Protein abundance in the petiole of Arabidopsis thaliana rosette leaf 7 [1-343 of 13061]

The petiole is the stalk joining the leaf blade to the rosette; it carries the vascular bundles and contains fewer chloroplast-rich cells than the blade. It was taken from rosette leaf 7 of 22-day-old Arabidopsis thaliana Col-0 plants grown under continuous light and pooled from several plants. Proteins were measured by label-free mass spectrometry.

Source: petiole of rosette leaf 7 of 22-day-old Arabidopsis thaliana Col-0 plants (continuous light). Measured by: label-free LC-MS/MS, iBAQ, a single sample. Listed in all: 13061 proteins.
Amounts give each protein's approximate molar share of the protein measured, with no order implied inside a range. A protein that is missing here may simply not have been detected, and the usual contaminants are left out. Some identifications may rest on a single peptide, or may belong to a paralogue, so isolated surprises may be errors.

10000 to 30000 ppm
gene	description
rbcL	Ribulose bisphosphate carboxylase large chain
RBCS-2B	Ribulose bisphosphate carboxylase small subunit 2B, chloroplastic
RCA	Ribulose bisphosphate carboxylase/oxygenase activase, chloroplastic

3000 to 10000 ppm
gene	name
A1	
APX1	L-ascorbate peroxidase 1, cytosolic
At4g23670	Bet v I/Major latex protein domain-containing protein
atpA	ATP synthase subunit alpha, chloroplastic
atpB	ATP synthase subunit beta, chloroplastic
BCA2	Beta carbonic anhydrase 2, chloroplastic
CAT3	Catalase-3
DRT112	Plastocyanin major isoform, chloroplastic
ESM1	GDSL esterase/lipase ESM1
GAPC1	Glyceraldehyde-3-phosphate dehydrogenase GAPC1, cytosolic
GSTF9	Glutathione S-transferase F9
LHCA3	Photosystem I chlorophyll a/b-binding protein 3-1, chloroplastic
LHCB1.1	
LHCB5	Chlorophyll a-b binding protein CP26, chloroplastic
MS1	5-methyltetrahydropteroyltriglutamate--homocysteine methyltransferase 1
PGK1	Phosphoglycerate kinase 1, chloroplastic
psaC	Photosystem I iron-sulfur center
psaD1	Photosystem I reaction center subunit II-1, chloroplastic
psbA	Photosystem II protein D1
psbB	Photosystem II CP47 reaction center protein
psbC	Photosystem II CP43 reaction center protein
psbD	Photosystem II D2 protein
PSBO1	Oxygen-evolving enhancer protein 1-1, chloroplastic
PSBP1	Oxygen-evolving enhancer protein 2-1, chloroplastic
RBCS-1A	Ribulose bisphosphate carboxylase small subunit 1A, chloroplastic
RBCS-1B	Ribulose bisphosphate carboxylase small subunit 1B, chloroplastic
SAHH1	Adenosylhomocysteinase 1
TGG1	Myrosinase 1
TGG2	Myrosinase 2
TIP1-1	Aquaporin TIP1-1
TIP1-2	Aquaporin TIP1-2

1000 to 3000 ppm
gene	description
AAC1	ADP,ATP carrier protein 1, mitochondrial
ACT2	Actin-2
ACT7	Actin-7
ADH2	Alcohol dehydrogenase class-3
ADK1	Adenosine kinase 1
AED3	Aspartyl protease AED3
AGT1	Serine--glyoxylate aminotransferase
ANN1	Annexin D1
ARP1	Large ribosomal subunit protein uL3z
At1g30230	Elongation factor 1-delta 1
At1g32060	Phosphoribulokinase, chloroplastic
At1g53240	Malate dehydrogenase 1, mitochondrial
At1g57720	Probable elongation factor 1-gamma 2
At1g78850	EP1-like glycoprotein 3
At2g07698	ATP synthase subunit alpha, mitochondrial
At3g15360	Thioredoxin M4, chloroplastic
At3g26450	Major latex protein, putative
At3g55800	Sedoheptulose-1,7-bisphosphatase, chloroplastic
At3g62290	AT3G62290 protein
At5g08690	ATP synthase subunit beta-2, mitochondrial
At5g19510	Elongation factor 1-beta 2
At5g22580	Stress-response A/B barrel domain-containing protein At5g22580
ATPC1	ATP synthase gamma chain 1, chloroplastic
atpE	ATP synthase epsilon chain, chloroplastic
atpF	ATP synthase subunit b, chloroplastic
BAS1	2-Cys peroxiredoxin BAS1, chloroplastic
BCA1	Beta carbonic anhydrase 1, chloroplastic
BGLU18	Beta-D-glucopyranosyl abscisate beta-glucosidase
BIP2	Heat shock 70 kDa protein BIP2
CAT2	Catalase-2
CFBP1	Fructose-1,6-bisphosphatase 1, chloroplastic
CICDH	Cytosolic isocitrate dehydrogenase [NADP]
CLPC1	Chaperone protein ClpC1, chloroplastic
CP31A	31 kDa ribonucleoprotein, chloroplastic
CPN20	20 kDa chaperonin, chloroplastic
CPN60A1	Chaperonin 60 subunit alpha 1, chloroplastic
CPN60B1	Chaperonin 60 subunit beta 1, chloroplastic
CSD1	Superoxide dismutase [Cu-Zn] 1
CSD2	Superoxide dismutase [Cu-Zn] 2, chloroplastic
CSP41B	Chloroplast stem-loop binding protein of 41 kDa b, chloroplastic
CTIMC	Triosephosphate isomerase, cytosolic
CYP18-3	Peptidyl-prolyl cis-trans isomerase CYP18-3
CYP18-4	Peptidyl-prolyl cis-trans isomerase CYP18-4
CYP19-1	Peptidyl-prolyl cis-trans isomerase CYP19-1
CYP20-3	Peptidyl-prolyl cis-trans isomerase CYP20-3, chloroplastic
DGR2	Protein DUF642 L-GALACTONO-1,4-LACTONE-RESPONSIVE GENE 2
DHAR1	Glutathione S-transferase DHAR1, mitochondrial
ELF5A-2	Eukaryotic translation initiation factor 5A-2
ENO2	Bifunctional enolase 2/transcriptional activator
FBA2	Fructose-bisphosphate aldolase 2, chloroplastic
FBA8	Fructose-bisphosphate aldolase 8, cytosolic
FLA8	Fasciclin-like arabinogalactan protein 8
GAPA1	Glyceraldehyde-3-phosphate dehydrogenase GAPA1, chloroplastic
GAPB	Glyceraldehyde-3-phosphate dehydrogenase GAPB, chloroplastic
GDCST	Aminomethyltransferase, mitochondrial
GDH3	Glycine cleavage system H protein 3, mitochondrial
GER3	Germin-like protein subfamily 3 member 3
GGAT1	Glutamate--glyoxylate aminotransferase 1
GLDP1	Glycine dehydrogenase (decarboxylating) 1, mitochondrial
GLN2	Glutamine synthetase, chloroplastic/mitochondrial
GLO1	Glycolate oxidase 1
GLP1	Germin-like protein subfamily 3 member 1
GLX1	Lactoylglutathione lyase GLX1
GRXC2	Glutaredoxin-C2
GSTF10	Glutathione S-transferase F10
GSTF2	Glutathione S-transferase F2
GSTU20	Glutathione S-transferase U20
HPR	Glycerate dehydrogenase HPR, peroxisomal
HSP70-1	Heat shock 70 kDa protein 1
HSP90-2	Heat shock protein 90-2
JAL35	Jacalin-related lectin 35
LFNR1	Ferredoxin--NADP reductase, leaf isozyme 1, chloroplastic
LHCB3	Chlorophyll a-b binding protein 3, chloroplastic
LHCB4.2	Chlorophyll a-b binding protein CP29.2, chloroplastic
LHCB6	
LOS1	Elongation factor 2
LOX2	Lipoxygenase 2, chloroplastic
MDH1	Malate dehydrogenase 1, cytoplasmic
METK3	S-adenosylmethionine synthase 3
METK4	S-adenosylmethionine synthase 4
MLP423	MLP-like protein 423
NADP-ME2	NADP-dependent malic enzyme 2
NDK1	Nucleoside diphosphate kinase 1
NIT1	Nitrilase 1
OASA1	Cysteine synthase 1
petA	Cytochrome f
petB	Cytochrome b6
petC	Cytochrome b6-f complex iron-sulfur subunit, chloroplastic
petD	Cytochrome b6-f complex subunit 4
PGK3	Phosphoglycerate kinase 3, cytosolic
PGLP1A	
PLAT2	PLAT domain-containing protein 2
PRF1	Profilin-1
PRF2	Profilin-2
PRXIIB	Peroxiredoxin-2B
psaA	Photosystem I P700 chlorophyll a apoprotein A1
psaB	Photosystem I P700 chlorophyll a apoprotein A2
PSAE1	Photosystem I reaction center subunit IV A, chloroplastic
PSAF	Photosystem I reaction center subunit III, chloroplastic
PSAH1	Photosystem I reaction center subunit VI-1, chloroplastic
PSAK	Photosystem I reaction center subunit psaK, chloroplastic
PSAL	Photosystem I reaction center subunit XI, chloroplastic
PSAN	Photosystem I reaction center subunit N, chloroplastic
psbE	Cytochrome b559 subunit alpha
psbF	Cytochrome b559 subunit beta
psbH	Photosystem II reaction center protein H
PSBQ1	Oxygen-evolving enhancer protein 3-1, chloroplastic
PSBS	Photosystem II 22 kDa protein, chloroplastic
RBG7	Glycine-rich RNA-binding protein 7
RPL11B	Large ribosomal subunit protein uL5y/uL5x/uL5w
RPL12C	Large ribosomal subunit protein bL12cx
RPL14B	Large ribosomal subunit protein eL14y
RPL15A	Large ribosomal subunit protein eL15z
RPL18AB	Large ribosomal subunit protein eL20y
RPL18C	Large ribosomal subunit protein eL18x
RPL23A	Large ribosomal subunit protein uL14x/uL14z/uL14y
RPL23AB	Large ribosomal subunit protein uL23y
RPL26A	Large ribosomal subunit protein uL24z
RPL27AB	Large ribosomal subunit protein uL15y
RPL28A	Large ribosomal subunit protein eL28z
RPL30C	Large ribosomal subunit protein eL30x
RPL5A	Large ribosomal subunit protein uL18z
RPL6B	Large ribosomal subunit protein eL6y
RPL8C	Large ribosomal subunit protein uL2x
RPL9B	Large ribosomal subunit protein uL6z/uL6y
RPP2A	Large ribosomal subunit protein P2z
RPS11A	Small ribosomal subunit protein uS17z
RPS13B	Small ribosomal subunit protein uS15y
RPS17B	Small ribosomal subunit protein eS17y
RPS20A	Small ribosomal subunit protein uS10z/uS10x
RPS24B	Small ribosomal subunit protein eS24y
RPS27AB	Ubiquitin-ribosomal protein eS31y fusion protein
RPS28A	Small ribosomal subunit protein eS28z/eS28y
RPS2C	Small ribosomal subunit protein uS5x
RPS3B	Small ribosomal subunit protein uS3y
RPS4B	Small ribosomal subunit protein eS4y
RPS6B	Small ribosomal subunit protein eS6y
RPS8A	Small ribosomal subunit protein eS8z
RPSaA	Small ribosomal subunit protein uS2z
RUB1	Ubiquitin-NEDD8-like protein RUB1
SHM1	Serine hydroxymethyltransferase 1, mitochondrial
STR16	Thiosulfate sulfurtransferase 16, chloroplastic
TCTP1	Translationally-controlled tumor protein 1
THFS	Formate--tetrahydrofolate ligase
THI1	Thiamine thiazole synthase, chloroplastic
TIM	Triosephosphate isomerase, chloroplastic
TKL-1	Transketolase-1, chloroplastic
TRX3	Thioredoxin H3
TUBA4	
TUBB3	
TUFA	Elongation factor Tu, chloroplastic
VDAC1	Mitochondrial outer membrane protein porin 1
VHA-A	V-type proton ATPase catalytic subunit A
VHA-B1	V-type proton ATPase subunit B1
VHA-c3	
VHA-E1	V-type proton ATPase subunit E1
XTH4	Xyloglucan endotransglucosylase/hydrolase protein 4

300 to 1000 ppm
gene	name
ADF3	Actin-depolymerizing factor 3
AHA1	ATPase 1, plasma membrane-type
ALDH11A3	NADP-dependent glyceraldehyde-3-phosphate dehydrogenase
APS1	ATP sulfurylase 1, chloroplastic
ASP5	Aspartate aminotransferase, chloroplastic
At1g07660	Histone H4
At1g09310	T31J12.3 protein
At1g29670	GDSL esterase/lipase At1g29670
At1g49750	At1g49750
At1g54780	UPF0603 protein At1g54780, chloroplastic
At2g10940	At2g10940/F15K19.1
At2g37660	Uncharacterized protein At2g37660, chloroplastic
At3g02730	Thioredoxin F1, chloroplastic
At3g08030	Uncharacterized protein At3g08030
At3g16530	Lectin-like protein At3g16530
At3g17020	AT3g17020/K14A17_14
At3g20820	Leucine-rich repeat-containing N-terminal plant-type domain-containing protein
At3g47070	Uncharacterized protein At3g47070
At3g58610	Ketol-acid reductoisomerase, chloroplastic
At3g63540	Thylakoid lumenal 19 kDa protein, chloroplastic
At4g32260	ATPase b'-subunit
At5g02160	(thale cress) hypothetical protein
At5g06290	2-Cys peroxiredoxin BAS1-like, chloroplastic
At5g07030	Peptidase A1 domain-containing protein
At5g14910	AT5g14910/F2G14_30
ATPD	ATP synthase subunit delta, chloroplastic
ATTLL1	
BGLU23	Beta-glucosidase 23
CAS	Calcium sensing receptor, chloroplastic
CHLM	Magnesium protoporphyrin IX methyltransferase, chloroplastic
CHLP	Geranylgeranyl diphosphate reductase, chloroplastic
CLH1	Chlorophyllase-1
CP29B	RNA-binding protein CP29B, chloroplastic
CPEFG	Elongation factor G, chloroplastic
CSD3	Superoxide dismutase [Cu-Zn] 3
CSP41A	Chloroplast stem-loop binding protein of 41 kDa a, chloroplastic
CYP74A	Allene oxide synthase, chloroplastic
CYSC1	Bifunctional L-3-cyanoalanine synthase/cysteine synthase C1, mitochondrial
DTC	Mitochondrial dicarboxylate/tricarboxylate transporter DTC
EIF4A1	Eukaryotic initiation factor 4A-1
ENODL2	Early nodulin-like protein 2
ERD14	Dehydrin ERD14
FBA1	Fructose-bisphosphate aldolase 1, chloroplastic
FDH1	Formate dehydrogenase, chloroplastic/mitochondrial
FKBP12	Peptidyl-prolyl cis-trans isomerase FKBP12
FTSH1	ATP-dependent zinc metalloprotease FTSH 1, chloroplastic
FTSH2	ATP-dependent zinc metalloprotease FTSH 2, chloroplastic
GAD2	Glutamate decarboxylase 2
GGP1	Gamma-glutamyl peptidase 1
GLN1-3	Glutamine synthetase cytosolic isozyme 1-3
GLO2	Glycolate oxidase 2
GLU1	Ferredoxin-dependent glutamate synthase 1, chloroplastic/mitochondrial
GSA2	Glutamate-1-semialdehyde 2,1-aminomutase 2, chloroplastic
GSTF6	Glutathione S-transferase F6
GSTU19	Glutathione S-transferase U19
H2B	Histone H2B.6
HEMC	Porphobilinogen deaminase, chloroplastic
HIRD11	Dehydrin HIRD11
HSP70-6	Heat shock 70 kDa protein 6, chloroplastic
HSP90-7	Endoplasmin homolog
IMDH1	3-isopropylmalate dehydrogenase 1, chloroplastic
JAL23	Jacalin-related lectin 23
LAP1	Leucine aminopeptidase 1
LHB1B2	
LHCA1	Chlorophyll a-b binding protein 6, chloroplastic
LHCA4	Chlorophyll a-b binding protein 4, chloroplastic
LHCB4.1	Chlorophyll a-b binding protein CP29.1, chloroplastic
LPD1	Dihydrolipoyl dehydrogenase 1, mitochondrial
LTP1	Non-specific lipid-transfer protein 1
MDAR1	Monodehydroascorbate reductase 1, peroxisomal
ML3	MD-2-related lipid-recognition protein 3
MLP43	MLP-like protein 43
MP3	Probable steroid-binding protein 3
MPPalpha1	Probable mitochondrial-processing peptidase subunit alpha-1, mitochondrial
MPT3	Mitochondrial phosphate carrier protein 3, mitochondrial
MS2	5-methyltetrahydropteroyltriglutamate--homocysteine methyltransferase 2
MSD1	Superoxide dismutase [Mn] 1, mitochondrial
MTHFR1	Methylenetetrahydrofolate reductase (NADH) 1
OASB	Cysteine synthase, chloroplastic/chromoplastic
OMT1	Flavone 3'-O-methyltransferase 1
P23-1	Co-chaperone protein p23-1
PCAP1	Plasma membrane-associated cation-binding protein 1
PER34	Peroxidase 34
PETs	Polyprotein of EF-Ts, chloroplastic
PGIP2	Polygalacturonase inhibitor 2
PIP1-2	Aquaporin PIP1-2
PIP2-1	Aquaporin PIP2-1
PLAT1	PLAT domain-containing protein 1
PLDALPHA1	Phospholipase D alpha 1
PMDH2	Malate dehydrogenase 2, peroxisomal
PME3	Pectinesterase/pectinesterase inhibitor 3
PORB	Protochlorophyllide reductase B, chloroplastic
PPA6	Soluble inorganic pyrophosphatase 6, chloroplastic
PPC2	Phosphoenolpyruvate carboxylase 2
PRXIIE	Peroxiredoxin-2E, chloroplastic
PRXIIF	Peroxiredoxin-2F, mitochondrial
PRXQ	Peroxiredoxin Q, chloroplastic
PSBO2	Oxygen-evolving enhancer protein 1-2, chloroplastic
PSBQ2	Oxygen-evolving enhancer protein 3-2, chloroplastic
PSRP2	Small ribosomal subunit protein cS22
PTAC16	Protein PLASTID TRANSCRIPTIONALLY ACTIVE 16, chloroplastic
RACK1A	Small ribosomal subunit protein RACK1z
RAN1	GTP-binding nuclear protein Ran-1
RIDA	Reactive Intermediate Deaminase A, chloroplastic
RPE	Ribulose-5-phosphate-3-epimerase, chloroplastic
RPI3	Probable ribose-5-phosphate isomerase 3, chloroplastic
RPL1	Large ribosomal subunit protein uL1c
RPL10C	Large ribosomal subunit protein uL16x
RPL13B	Large ribosomal subunit protein eL13z
rpl14	Large ribosomal subunit protein uL14c
RPL15	Large ribosomal subunit protein uL15c
rpl16	Large ribosomal subunit protein uL16c
rpl2-A	Large ribosomal subunit protein uL2cz/uL2cy
RPL21A	Large ribosomal subunit protein eL21z/eL21y
RPL27B	Large ribosomal subunit protein eL27y
RPL32A	Large ribosomal subunit protein eL32z
RPL34C	Large ribosomal subunit protein eL34x
RPL37AC	Large ribosomal subunit protein eL43y
RPL3A	Large ribosomal subunit protein uL3c
RPL4D	Large ribosomal subunit protein uL4y
RPL5	Large ribosomal subunit protein uL5c
RPL6	Large ribosomal subunit protein uL6c
RPL7AB	Large ribosomal subunit protein eL8y
RPP0B	Large ribosomal subunit protein uL10y
RPP3B	Large ribosomal subunit protein P3y
RPS1	Small ribosomal subunit protein bS1c
rps11	Small ribosomal subunit protein uS11c
RPS14C	Small ribosomal subunit protein uS11x
RPS15AA	Small ribosomal subunit protein uS8z/uS8w
RPS16A	Small ribosomal subunit protein uS9z
RPS18A	Small ribosomal subunit protein uS13z/uS13y/uS13x
RPS23B	Small ribosomal subunit protein uS12y
RPS26B	Small ribosomal subunit protein eS26z
RPS27B	Small ribosomal subunit protein eS27y
rps3	Small ribosomal subunit protein uS3c
RPS3AB	Small ribosomal subunit protein eS1y
rps4	Small ribosomal subunit protein uS4c
RPS5A	Small ribosomal subunit protein uS7z
RPS7C	Small ribosomal subunit protein eS7x
RPS9B	Small ribosomal subunit protein uS4z
SBP2	Selenium-binding protein 2
SFGH	S-formylglutathione hydrolase
SHM4	Serine hydroxymethyltransferase 4
SIR	Assimilatory sulfite reductase (ferredoxin), chloroplastic
STR4	Rhodanese-like domain-containing protein 4, chloroplastic
TRXM2	Thioredoxin M2, chloroplastic
TUBB6	Tubulin beta-6 chain
UBC10	Ubiquitin-conjugating enzyme E2 10
UGD2	UDP-glucose 6-dehydrogenase 2
VDAC2	Mitochondrial outer membrane protein porin 2
VDAC3	Mitochondrial outer membrane protein porin 3
XTH7	Probable xyloglucan endotransglucosylase/hydrolase protein 7

Chloroplast proteins still lead the ranking. Alongside them are glutathione S-transferase GSTF9, the myrosinases TGG1 and TGG2, tubulins and a Bet v I-domain protein. Several cytosolic ribosomal proteins are also near the top.